# PC 39:2

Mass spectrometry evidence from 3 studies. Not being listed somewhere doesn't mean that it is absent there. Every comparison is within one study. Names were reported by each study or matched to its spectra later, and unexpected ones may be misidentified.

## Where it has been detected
- young adult (Caenorhabditis elegans) [1 study]
- esophageal squamous cell carcinoma cells (Homo sapiens) [1 study]
- alveolar macrophages (Mus musculus) [1 study]